TG 17:1_18:1_18:2

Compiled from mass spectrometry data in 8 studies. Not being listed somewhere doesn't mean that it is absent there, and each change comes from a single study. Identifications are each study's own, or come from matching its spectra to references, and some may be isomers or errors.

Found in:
kidney marrow (Danio rerio) — 1 study
blood plasma (Homo sapiens) — 1 study
gingiva (Homo sapiens) — 1 study
blood serum (Homo sapiens) — 1 study
heart (Mus musculus) — 1 study
testis (Mus musculus) — 1 study
backfat (Sus scrofa) — 1 study
abdominal subcutaneous adipose tissue (Sus scrofa) — 1 study
perivascular adipose tissue (Sus scrofa) — 1 study
bone marrow adipose tissue (Sus scrofa) — 1 study
mesenteric adipose tissue (Sus scrofa) — 1 study
epicardial adipose tissue (Sus scrofa) — 1 study
omental adipose tissue (Sus scrofa) — 1 study
subcutaneous adipose tissue (Sus scrofa) — 1 study
intermuscular adipose tissue (Sus scrofa) — 1 study
mammary adipose tissue (Sus scrofa) — 1 study
pericardial adipose tissue (Sus scrofa) — 1 study
perirenal adipose tissue (Sus scrofa) — 1 study
retroperitoneal adipose tissue (Sus scrofa) — 1 study
spleen-associated adipose tissue (Sus scrofa) — 1 study

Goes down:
APOE/LDLR double knockout vs wild type — mammary adipose tissue of 11-month-old female Wuzhishan pigs — 3.9x (n=3)